# 2-Acetamidophenol sulfate

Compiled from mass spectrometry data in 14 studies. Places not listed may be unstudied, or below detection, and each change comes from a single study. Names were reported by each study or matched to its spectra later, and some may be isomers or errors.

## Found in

- blood plasma (Homo sapiens); 6 studies
- blood serum (Homo sapiens); 4 studies
- urine (Homo sapiens); 3 studies
- blood plasma (Mus musculus); 1 study
- blood serum (Rattus norvegicus); 1 study

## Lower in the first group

- ultra-processed diet vs unprocessed diet (2 weeks each, crossover) [fasting blood plasma of adults in an inpatient feeding trial]: 2.4-fold (n=20)
- acute GvHD onset vs no GvHD, both after allogeneic stem cell transplant [EDTA blood plasma of adults]: 2.2-fold (n=12)
- transplant recipients at acute GvHD onset vs healthy sibling donors [EDTA blood plasma of adults]: 3.3-fold (n=12)
- ultra-processed diet vs unprocessed diet (2 weeks each, crossover) [urine (spot and 24-h) of adults in an inpatient feeding trial]: 4.6-fold (n=20)